Title: Terpene levels across berry ripening in three Muscat table grape cultivars (Vitis vinifera)

Berries of three Muscat-type table grape cultivars (Italia, Xiangfei and Zaomeiguixiang) were collected at three stages. These are EL35 (onset of colouring and softening), EL36 (intermediate sugar) and EL38 (harvest ripeness). Monoterpenes in the berry juice were measured by headspace solid-phase microextraction GC-MS. Free volatile terpenes and glycoside-bound terpenes released by hydrolysis are pooled.

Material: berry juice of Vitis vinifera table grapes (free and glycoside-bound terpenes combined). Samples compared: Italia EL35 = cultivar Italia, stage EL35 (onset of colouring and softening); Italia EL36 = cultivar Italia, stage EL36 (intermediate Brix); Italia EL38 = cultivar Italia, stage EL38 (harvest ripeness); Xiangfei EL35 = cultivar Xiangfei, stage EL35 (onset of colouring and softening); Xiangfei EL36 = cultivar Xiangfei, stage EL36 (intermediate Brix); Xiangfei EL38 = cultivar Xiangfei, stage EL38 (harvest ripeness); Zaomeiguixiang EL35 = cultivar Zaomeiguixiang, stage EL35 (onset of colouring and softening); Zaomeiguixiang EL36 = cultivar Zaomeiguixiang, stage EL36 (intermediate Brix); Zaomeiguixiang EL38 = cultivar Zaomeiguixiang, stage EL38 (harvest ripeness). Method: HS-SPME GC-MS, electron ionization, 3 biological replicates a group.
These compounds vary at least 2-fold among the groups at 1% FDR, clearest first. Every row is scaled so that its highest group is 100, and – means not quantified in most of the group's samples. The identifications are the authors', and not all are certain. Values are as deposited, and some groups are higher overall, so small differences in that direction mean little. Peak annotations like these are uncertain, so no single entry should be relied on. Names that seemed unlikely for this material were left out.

compound,Italia EL35,Italia EL36,Italia EL38,Xiangfei EL35,Xiangfei EL36,Xiangfei EL38,Zaomeiguixiang EL35,Zaomeiguixiang EL36,Zaomeiguixiang EL38
cis-beta-Ocimene,<1,9,42,5,100,68,22,91,91
Linalool,<1,4,29,2,100,37,10,31,29
"(E,Z)-Allo-ocimene",1,8,43,2,100,64,23,76,86
Myrcene,<1,5,31,4,84,49,12,86,100
cis-Linalool oxide (furanoid),<1,3,28,12,100,20,19,42,22
trans-Linalool oxide (furanoid),<1,2,11,6,100,12,19,11,9
Phellandrene,3,8,38,6,87,48,16,70,100
Geranial,2,5,4,8,7,22,25,100,54
Nerol,2,7,6,8,20,27,15,81,100
Geraniol,3,10,9,6,16,30,22,57,100
Terpinen-4-ol,1,10,25,4,100,98,10,65,39
alpha-Terpineol,4,10,100,8,70,84,37,72,32
Terpinolene,5,13,91,6,83,100,32,99,58
Geranic acid,2,4,4,3,11,6,100,21,97

Italia at EL35 is at or near the bottom for nearly every compound. Linalool, its furanoid oxides and cis-beta-ocimene peak in Xiangfei at EL36. Geraniol, nerol and geranial are highest in Zaomeiguixiang at EL36 or EL38.